**Polar metabolites of the primary visual cortex in aged male APOE3/3 targeted-replacement mice, negative ion mode**

In these mice the human APOE3 allele, which is not linked to increased Alzheimer's risk, replaces the mouse Apoe gene. The animals do not develop plaques or tangles. Primary visual cortex, a region relatively spared in Alzheimer's disease, was taken from aged males and snap-frozen. Aqueous-phase metabolites were then profiled by hydrophilic LC-MS in negative ion mode and matched to authentic standards.

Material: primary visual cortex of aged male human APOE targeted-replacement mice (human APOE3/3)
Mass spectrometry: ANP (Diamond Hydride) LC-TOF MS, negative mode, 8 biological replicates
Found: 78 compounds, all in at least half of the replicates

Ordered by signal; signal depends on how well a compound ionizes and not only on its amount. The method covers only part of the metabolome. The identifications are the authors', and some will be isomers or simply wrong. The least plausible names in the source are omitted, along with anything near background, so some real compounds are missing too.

rank	name	seen in
1	N-Acetylaspartic acid	8/8
2	Lactic acid	8/8
3	Taurine	8/8
4	Glutamic acid	8/8
5	Stearic acid	8/8
6	Pyruvic acid	8/8
7	Alanine	8/8
8	Glutamine	8/8
9	myo-Inositol	8/8
10	Citric acid	8/8
11	Malic acid	8/8
12	Aspartic acid	8/8
13	Palmitic acid	8/8
14	Ascorbic acid	8/8
15	Fumaric acid	8/8
16	Inosine	8/8
17	UDP-N-acetylgalactosamine	8/8
18	AMP	8/8
19	Glycine	8/8
20	UDP-glucose	8/8
21	Creatine	8/8
22	NAD+	8/8
23	Myristic acid	8/8
24	Succinic acid	8/8
25	Pantothenic acid	8/8
26	Glutathione disulfide	8/8
27	Hypoxanthine	8/8
28	Serine	8/8
29	Oleic acid	8/8
30	Uridine	8/8
31	ADP	8/8
32	Glutathione	8/8
33	UMP	8/8
34	N-Acetylneuraminic acid	8/8
35	ADP-ribose	8/8
36	NADH	8/8
37	Phenylalanine	8/8
38	Arachidonic acid	8/8
39	Adenosine	8/8
40	Proline	8/8
41	Xanthine	8/8
42	Valine	8/8
43	Threonine	8/8
44	Leucine	8/8
45	Phosphoethanolamine	8/8
46	Palmitoleic acid	8/8
47	GMP	8/8
48	Adenine	8/8
49	Methionine	8/8
50	Guanosine	8/8
51	GDP	8/8
52	Phosphoenolpyruvic acid	8/8
53	IMP	8/8
54	3-Hydroxybutyric acid	8/8
55	2-Aminoadipic acid	8/8
56	Isoleucine	8/8
57	UDP-glucuronic acid	8/8
58	Docosahexaenoic acid	8/8
59	3-Phosphoglyceric acid	8/8
60	FAD	8/8
61	Homovanillic acid	8/8
62	Cytidine	8/8
63	ATP	8/8
64	Fructose 6-phosphate	8/8
65	Histidine	8/8
66	LPE 18:0	8/8
67	Serotonin	8/8
68	Glucose 6-phosphate	8/8
69	5'-Methylthioadenosine	8/8
70	Carnosine	8/8
71	CMP	8/8
72	Glycerol 3-phosphate	8/8
73	S-Adenosylhomocysteine	8/8
74	NADP+	8/8
75	UDP	8/8
76	GTP	8/8
77	alpha-Tocopherol	8/8
78	CDP-choline	7/8

The neuronal metabolite N-acetylaspartate ranks first, ahead of lactate, taurine and glutamate. Adenine nucleotides are skewed towards AMP and ADP rather than ATP, which is typical of tissue that is not frozen within seconds. Free saturated fatty acids such as stearate and palmitate also rank high; they are released quickly after death.